## Small molecules in developing grain of Sorghum bicolor cultivar BTx623, negative ion mode

Developing grains of the sorghum reference line BTx623, a white-grained, non-glutinous cultivar whose genome was the first sequenced for the species, were harvested 32 days after flowering and frozen at once. Methanol-free water, acetonitrile and isopropanol extracts were profiled by reversed-phase liquid chromatography and high-resolution mass spectrometry in negative ion mode. Compounds were named by matching MS/MS spectra to a library of authentic standards.

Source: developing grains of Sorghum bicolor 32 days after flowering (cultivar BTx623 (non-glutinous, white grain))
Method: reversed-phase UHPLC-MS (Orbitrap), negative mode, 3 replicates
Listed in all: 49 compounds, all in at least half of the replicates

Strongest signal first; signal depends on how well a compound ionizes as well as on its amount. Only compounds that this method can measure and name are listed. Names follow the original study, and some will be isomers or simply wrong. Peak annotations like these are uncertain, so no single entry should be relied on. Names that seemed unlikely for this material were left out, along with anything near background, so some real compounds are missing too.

Citric acid
Sucrose
Malic acid
Caffeic acid
LPE 18:2
Tryptophan
Gluconolactone
Phenylalanine
LPE 16:0
Apigenin
Succinic acid
Azelaic acid
Tyrosine
Pantothenic acid
Arabinose
LPE 18:1
LPE 18:3
PG 16:0_18:2
Uridine
4-Hydroxycinnamic acid
Ferulic acid
4-Hydroxybenzoic acid
9,10,13-Trihydroxy-11,15-octadecadienoic acid
Glutaric acid
12,13-DiHOME
Feruloylputrescine
Arginine
Neoschaftoside
Eriodictyol 7-O-glucoside
GMP
N-Acetylglutamic acid
FAD
PA 16:0_18:2
Threonine
2'-Deoxycytidine
Dihydrokaempferol
Catechin
PG 16:0_18:1
Orientin
SQDG 16:0_18:2
Xanthosine
PE 18:1_18:2
LPE 18:0
SQDG 16:0_18:3
Indole-3-acetic acid
Syringic acid
gamma-Glu-Leu
ADP
UDP

Citric acid, sucrose and malic acid dominate the signal, as expected for grain still filling with imported sugar and active central metabolism. Lysophosphatidylethanolamines with 16- and 18-carbon chains and phenolic acids such as caffeic, ferulic and 4-hydroxycinnamic acid make up much of the rest. Ionization efficiency differs widely between compounds, so intensity ranks are only a rough guide to relative amounts.